SM 40:0;O2

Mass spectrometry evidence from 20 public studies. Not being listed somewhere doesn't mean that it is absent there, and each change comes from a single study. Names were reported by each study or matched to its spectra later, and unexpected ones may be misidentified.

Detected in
- liver (Mus musculus) — 2 studies
- colon contents (Mus musculus) — 2 studies
- young adult (Caenorhabditis elegans) — 1 study
- whole organism (Caenorhabditis elegans) — 1 study
- lung (Canis lupus familiaris) — 1 study
- lung (Canis lupus familiaris with Toxocara canis) — 1 study
- heart left ventricle (Homo sapiens) — 1 study
- DLD-1 cells (Homo sapiens) — 1 study
- tear fluid (Homo sapiens) — 1 study
- N/TERT-1 cells (Homo sapiens) — 1 study
- breast milk (Homo sapiens) — 1 study
- blood plasma (Homo sapiens) — 1 study
- blood serum (Homo sapiens) — 1 study
- heart (Mus musculus) — 1 study
- colon contents (Mus musculus with Toxoplasma gondii) — 1 study
- brown adipose tissue (Mus musculus) — 1 study
- kidney (Mus musculus) — 1 study
- brain (Mus musculus) — 1 study
- colon contents (Mus musculus with Trichinella spiralis) — 1 study
- skeletal muscle satellite cells (Ovis aries) — 1 study
- kidney (Rattus norvegicus) — 1 study

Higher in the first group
- Trichinella spiralis infection (8 dpi) vs uninfected, in colon contents of male C57BL/6 mice: 7.5-fold (n=6)
- dry eye disease vs healthy, in human tear fluid collected on Schirmer strips: 2.3-fold (n=3)

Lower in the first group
- ischemia-reperfusion injury (45 days) vs uninjured, aged mice, in kidneys of male C57BL/6J mice: 2.5-fold (n=3)
- aged (12 months) vs young (8 weeks), both after ischemia-reperfusion injury, in kidneys of male C57BL/6J mice: 1.8-fold (n=3)